**Polar metabolites and lipids of aged mouse gastrocnemius muscle after PBS vehicle (HILIC, negative ion mode)**

Gastrocnemius muscles were taken from aged mice given PBS vehicle, the comparison arm in a study of how aging limits skeletal muscle regeneration. That study tested CM-NTU-Ce, a nanoparticle that couples ATP and NADPH generation with antioxidant buffering. Metabolites were extracted from whole tissue and profiled by untargeted hydrophilic-interaction LC-MS in negative ion mode, which favours acids, phosphorylated compounds and anionic lipids.

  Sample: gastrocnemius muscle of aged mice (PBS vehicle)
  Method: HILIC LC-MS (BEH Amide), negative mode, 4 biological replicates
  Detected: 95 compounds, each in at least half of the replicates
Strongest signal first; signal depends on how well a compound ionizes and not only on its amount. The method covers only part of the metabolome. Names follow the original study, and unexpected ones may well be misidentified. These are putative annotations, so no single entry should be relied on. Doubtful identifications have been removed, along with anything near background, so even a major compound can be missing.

  Lactic acid
  Palmitic acid
  Stearic acid
  Linoleic acid
  Oleic acid
  Taurine
  Pyruvic acid
  Palmitoleic acid
  PE P-16:0/22:6
  IMP
  beta-Alanine
  Malic acid
  Arachidonic acid
  Myristic acid
  Xanthine
  Phosphate
  Allantoin
  Docosapentaenoic acid
  Heptadecanoic acid
  PE 16:0_20:4
  FA 20:1
  Lauric acid
  Pentadecanoic acid
  FA 22:4
  PE P-16:0/20:4
  2-Hydroxybutyric acid
  PE 16:0_18:2
  PG 16:0_18:1
  FA 20:2
  EPA
  Uracil
  Myristoleic acid
  2-Hydroxy-3-methylbutyric acid
  Ketoleucine
  PE P-18:0/20:4
  LPE P-18:0
  3-Hydroxybutyric acid
  PI 18:0_20:4
  Ribulose 5-phosphate
  Pantothenic acid
  Pyroglutamic acid
  LPE 18:2
  UMP
  PC 16:0_18:2
  myo-Inositol
  N-Acetylaspartic acid
  3-Hydroxyisovaleric acid
  Capric acid
  PS 18:0_22:6
  4-Hydroxyproline
  Thymidine
  Succinic acid
  2-Hydroxyglutaric acid
  1,5-Anhydroglucitol
  3-Methyl-2-oxobutanoic acid
  Glutamic acid
  Fumaric acid
  PI 18:0_22:6
  cis-Aconitic acid
  Deoxyuridine
  ADP
  Leu-Leu
  Leu-Val
  Mannose
  Asparagine
  NAD+
  Glycerophosphoethanolamine
  Uric acid
  Methylmalonic acid
  Histidine
  Hippuric acid
  Pseudouridine
  Deoxyinosine
  Gluconic acid
  Carnosine
  Glutathione disulfide
  Glucose 6-phosphate
  LPE 16:1
  Isocitric acid
  N-Acetylalanine
  2-Aminobutyric acid
  LPS 18:0
  ADP-ribose
  Dihydroxyacetone phosphate
  3-Ureidopropionic acid
  Glutaric acid
  N-Acetylneuraminic acid
  Ala-Ile
  CDP-choline
  2-Oxoglutaric acid
  UDP-N-acetylglucosamine
  Glucuronic acid
  Ala-Ala
  LPI 18:2
  Cysteine-glutathione disulfide

Lactic acid leads the list, followed by long-chain free fatty acids (palmitic, stearic, linoleic and oleic acid), taurine and pyruvate. This fits a glycolytic skeletal muscle measured in a mode that favours carboxylic acids. IMP and xanthine, products of adenine nucleotide breakdown in working muscle, are also prominent.